Polar metabolites in Phaeodactylum tricornutum cells at normal seawater salinity (HILIC LC-MS)

The pennate diatom Phaeodactylum tricornutum was grown in artificial seawater at 35 PSU and harvested 24 h after addition of unmodified medium, as the control for a salinity stress experiment. Filtered cells were extracted with cold organic solvent and polar metabolites were analysed by hydrophilic interaction liquid chromatography-mass spectrometry in both ionization modes, with extract volumes scaled to cell numbers.

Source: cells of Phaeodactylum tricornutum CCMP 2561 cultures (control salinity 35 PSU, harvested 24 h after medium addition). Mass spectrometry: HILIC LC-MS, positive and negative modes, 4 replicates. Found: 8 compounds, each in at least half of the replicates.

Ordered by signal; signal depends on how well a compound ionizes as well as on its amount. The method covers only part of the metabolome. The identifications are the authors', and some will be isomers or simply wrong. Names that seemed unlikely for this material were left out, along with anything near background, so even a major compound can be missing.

| rank | compound |
| --- | --- |
| 1 | Dimethylsulfoniopropionate |
| 2 | Proline |
| 3 | Ectoine |
| 4 | CAR 3:0 |
| 5 | Pipecolic acid |
| 6 | Phenylalanine |
| 7 | CAR 4:0 |
| 8 | Tyrosine |

The sulfonium osmolyte dimethylsulfoniopropionate (DMSP) dominates, followed by proline and ectoine. Short-chain acylcarnitines (C3 and C4) and pipecolic acid are detected at much lower levels.